Title: Cer 18:1;O2/26:1

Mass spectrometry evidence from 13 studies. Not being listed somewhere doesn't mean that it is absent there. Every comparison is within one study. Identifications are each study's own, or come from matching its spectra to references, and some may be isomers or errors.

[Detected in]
• blood plasma (Homo sapiens): 2 studies
• blood serum (Homo sapiens): 2 studies
• blood (Homo sapiens): 1 study
• saliva (Homo sapiens): 1 study
• gingiva (Homo sapiens): 1 study
• epidermis (Mus musculus): 1 study
• EO771 cells (Mus musculus): 1 study
• skin (Mus musculus): 1 study
• milk (Mus musculus): 1 study
• brain (Mus musculus): 1 study
• bone marrow-derived megakaryocytes (Mus musculus): 1 study

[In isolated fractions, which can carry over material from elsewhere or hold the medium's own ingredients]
• retina, photoreceptor outer segments (Danio rerio): 1 study

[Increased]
• ceramide fraction of free lipids from epidermis of newborn mice; Fatp4 knockout vs heterozygous control: 6.3× (n=4)

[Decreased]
• ceramide fraction of free lipids from epidermis of newborn mice; Fatp4 knockout with Fatp1 transgene vs Fatp4 knockout: 6.8× (n=4)